## Polar metabolites and lipids in serum of young Hu sheep (positive-ion LC-MS)

Serum from 5-month-old Hu sheep in the control group of an inactivated pseudorabies vaccine study was profiled by reverse-phase liquid chromatography–mass spectrometry in positive-ion mode after cold methanol extraction. Pseudorabies virus is an alphaherpesvirus that causes Aujeszky's disease and is usually lethal in non-porcine hosts such as sheep.

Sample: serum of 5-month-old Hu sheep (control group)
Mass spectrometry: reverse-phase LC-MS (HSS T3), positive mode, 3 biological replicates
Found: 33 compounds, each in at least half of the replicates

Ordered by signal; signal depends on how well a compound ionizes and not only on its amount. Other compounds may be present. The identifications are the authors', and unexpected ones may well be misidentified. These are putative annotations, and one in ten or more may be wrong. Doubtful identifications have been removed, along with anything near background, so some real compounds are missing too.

Betaine; Glycerophosphocholine; Valine; Methionine; Tyrosine; Creatinine; Nicotinamide; Carnitine; Glutamine; Pipecolic acid; Dimethylglycine; ADMA; Sphingosine; Palmitoleic acid; Linoleic acid; Xanthine; Threonine; 1-Methylhistidine; Hypoxanthine; 2-Aminoadipic acid; Uracil; Trigonelline; Inosine; N6-Acetyllysine.
Indole-3-acetic acid; Taurocholic acid; Enterolactone; S1P; Methionine sulfoxide; Sphinganine; 4-Pyridoxic acid; Kynurenic acid; 12,13-DiHOME.

Betaine, glycerophosphocholine and dimethylglycine lead or appear high in the list and belong to choline and one-carbon metabolism. Amino acids, including valine, methionine and tyrosine, make up much of the rest, together with creatinine and carnitine. Compounds such as trigonelline and enterolactone come from plant feed and its processing by gut microbes.